**9-OxoODE**

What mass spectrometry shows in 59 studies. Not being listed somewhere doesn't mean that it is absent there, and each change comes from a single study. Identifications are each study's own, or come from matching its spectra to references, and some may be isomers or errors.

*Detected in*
* feces (Mus musculus)	8 studies
* feces (Homo sapiens)	4 studies
* blood serum (Mus musculus)	4 studies
* feces (Bos taurus)	2 studies
* liver (Mus musculus)	2 studies
* leaf (Arachis hypogaea)	1 study
* root (Brassica rapa)	1 study
* leaf (Camellia sinensis)	1 study
* inflorescence (Cannabis sativa)	1 study
* mycelium (Cytospora chrysosperma)	1 study
* tuber (Dioscorea polystachya)	1 study
* blood plasma (Gallus gallus)	1 study
* blood plasma (Gallus gallus with Mycoplasma synoviae)	1 study
* HD11 cells (Gallus gallus)	1 study
* seed (Glycine max)	1 study
* blood serum (Homo sapiens)	1 study
* liver (Homo sapiens)	1 study
* blood plasma (Homo sapiens)	1 study
* myometrium (Homo sapiens)	1 study
* colostrum (Homo sapiens)	1 study
* feces (Manis javanica with Manis pentadactyla)	1 study
* root (Medicago sativa)	1 study
* colon contents (Mus musculus)	1 study
* feces (Mus musculus with Limosilactobacillus fermentum)	1 study
* feces (Mus musculus with Saccharomyces boulardii)	1 study
* intestinal contents (Mus musculus)	1 study
* colonic contents (Mus musculus)	1 study
* cecal content (Mus musculus)	1 study
* blood plasma (Mus musculus)	1 study
* bronchoalveolar lavage fluid (Mus musculus)	1 study
* articular cartilage (Mus musculus)	1 study
* testis (Mus musculus)	1 study
* leaf (Nicotiana tabacum)	1 study
* root (Nicotiana tabacum)	1 study
* longissimus dorsi muscle (Ovis aries)	1 study
* pod (Phaseolus vulgaris)	1 study
* leaf (Populus deltoides)	1 study
* phloem (Populus deltoides)	1 study
* cecal contents (Rattus norvegicus)	1 study
* blood plasma (Rattus norvegicus)	1 study
* blood serum (Rattus norvegicus)	1 study
* bark (Salix integra)	1 study
* bark (Salix miyabeana)	1 study
* bark (Salix × jiangsuensis)	1 study
* leaf (Solanum lycopersicum)	1 study
* root tip (Solanum lycopersicum)	1 study
* leaf (Solanum tuberosum)	1 study
* fermented mung bean sour liquid (microbial community with Vigna radiata)	1 study
* facial skin (microbial community with Mus musculus)	1 study
* rhizosphere soil (microbial community with Solanum lycopersicum)	1 study
* rhizosphere soil (microbial community with Solanum lycopersicum with Ralstonia solanacearum)	1 study
* stinky tofu brine (microbial community with Glycine max)	1 study

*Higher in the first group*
* mung bean sour liquid, a traditionally fermented food; 12 h vs 1 h of fermentation: 1.6-fold (n=6)
* mung bean sour liquid, a traditionally fermented food; 24 h vs 1 h of fermentation: 2.4-fold (n=6)
* rhizosphere soil of tomato (Solanum lycopersicum) plants; Ralstonia solanacearum inoculated vs uninoculated, both at 25 °C: 1.7-fold (n=6)
* roots of alfalfa (Medicago sativa) seedlings; 7 d drought vs well watered, cultivar Ganon 3: 1.6-fold (n=6)
* developing seeds (R6 stage) of field-grown Glycine max; high-oil cultivar Liaodou 90 vs high-protein cultivar Liaodou 84: 7.3-fold (n=6)

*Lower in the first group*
* serum of Sprague-Dawley rats; high-fat diet vs normal chow diet: 2.7-fold (n=6)
* bronchoalveolar lavage fluid of C57BL/6 mice; influenza PR8 infection (day 11) vs PBS mock (day 11): 1.6-fold (n=5)
* intestinal contents of male C57BL/6J mice; 24 h fasting vs ad libitum feeding: 2.7-fold (n=5)
* mycelium of Cytospora chrysosperma strain CFCC 89981 grown 2 days in potato dextrose broth with sterilized poplar branches; CcPmk1 deletion vs wild type: 2.9-fold (n=5)
* roots of alfalfa (Medicago sativa) seedlings; 1 d rewatering after drought vs drought, cultivar Ganon 3: 1.5-fold (n=6)
* roots of alfalfa (Medicago sativa) seedlings; 5 d rewatering after drought vs drought, cultivar Ganon 3: 2.4-fold (n=6)
* roots of alfalfa (Medicago sativa) seedlings; 5 d rewatering after drought vs drought, cultivar WL168: 1.7-fold (n=6)
* Changsha stinky tofu fermentation brine; 30 days vs 0 days of fermentation: 2.6-fold (n=6)
* tubers of 'Tiegun' yam (Dioscorea polystachya); 120 vs 90 days after planting: 4.7-fold (n=6)
* tubers of 'Tiegun' yam (Dioscorea polystachya); 150 vs 90 days after planting: 2.4-fold (n=6)
* tubers of 'Tiegun' yam (Dioscorea polystachya); 180 vs 90 days after planting: 3.6-fold (n=6)

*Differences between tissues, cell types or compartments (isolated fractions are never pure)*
* Solanum lycopersicum; root tip vs leaf, control plants: 1.8-fold higher (n=6)